Title: Hemolymph serum metabolites of blue-claw male giant freshwater prawns (Macrobrachium rosenbergii) at 100 days post-stocking, negative ion mode

Male giant freshwater prawns develop into three morphotypes: dominant blue-claw males, intermediate orange-claw males and subordinate small males, which differ in claw color, size, growth and behavior. Hemolymph serum was collected from blue-claw males from a single-family pond population 100 days after stocking, extracted with acetonitrile–methanol and profiled by reverse-phase liquid chromatography–mass spectrometry in negative ion mode.

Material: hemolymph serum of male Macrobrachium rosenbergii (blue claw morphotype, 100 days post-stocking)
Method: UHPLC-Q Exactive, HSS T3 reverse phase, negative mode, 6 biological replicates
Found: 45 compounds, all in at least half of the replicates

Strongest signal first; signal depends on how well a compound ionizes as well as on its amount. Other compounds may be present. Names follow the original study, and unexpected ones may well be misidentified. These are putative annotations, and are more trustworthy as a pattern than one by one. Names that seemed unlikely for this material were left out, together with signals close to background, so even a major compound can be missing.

Succinic acid; Inosine; LPE 16:0; Ketoleucine; Uric acid; LPE 18:0; LPE 18:2; LPE 20:5; Xanthine; Guanosine; LPE 22:6; 2-Hydroxy-3-methylbutyric acid; 3-Methyl-2-oxovaleric acid; Xanthosine; 3-Hydroxy-3-methylglutaric acid.
Glutamine; LPC 18:0; Glu-Ile; Malic acid; Taurine; Asp-Ile; dTMP; Ala-Gly; Phenylalanine; Glyceric acid; Glutamic acid; gamma-Glu-Val; Glu-Phe; gamma-Glu-Leu; Gly-Val.
Deoxyinosine; 4-Hydroxyphenyllactic acid; 13-HODE; Asn-Val; 1-Methylguanosine; Isocitric acid; Citric acid; Allantoin; 2-Oxoglutaric acid; Trehalose; S-Adenosylhomocysteine; Ser-Leu; IMP; Aspartic acid; AMP.

Succinic acid and several purine nucleosides and their breakdown products (inosine, guanosine, xanthosine, xanthine, uric acid) rank near the top, and allantoin is also detected. Branched-chain keto and hydroxy acids derived from leucine, isoleucine and valine also feature prominently, as do lysophosphatidylethanolamines, including species carrying the polyunsaturated 20:5 and 22:6 chains.